Title: Phenolic metabolites detected in dried leaves of Gymnanthemum amygdalinum (bitter leaf)

Leaves of Gymnanthemum amygdalinum, the bitter leaf of African cooking and folk medicine and a member of the daisy family (Asteraceae), were air-dried, extracted with aqueous ethanol and defatted with hexane. The extract was profiled by liquid chromatography with high-resolution Orbitrap mass spectrometry in a screen for inhibitors of Leishmania major dihydroorotate dehydrogenase, an enzyme of pyrimidine synthesis. Names were assigned by matching against an in-house Asteraceae compound library and are mostly tentative.

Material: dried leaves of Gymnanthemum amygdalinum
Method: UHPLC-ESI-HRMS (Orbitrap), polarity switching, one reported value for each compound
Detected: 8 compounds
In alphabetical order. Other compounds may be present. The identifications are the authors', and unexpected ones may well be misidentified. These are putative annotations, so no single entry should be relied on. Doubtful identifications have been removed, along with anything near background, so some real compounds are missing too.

1,5-Dicaffeoylquinic acid
3,5-Dicaffeoylquinic acid
4,5-Dicaffeoylquinic acid
Apigenin 7-glucoside
Astragalin
Cryptochlorogenic acid
Isochlorogenic acid B
Quinic acid

Mono- and dicaffeoylquinic acids make up most of the annotations, alongside two flavonoid glycosides, apigenin 7-glucoside and astragalin. The dicaffeoylquinic isomers share a mass, so their positional assignments are tentative.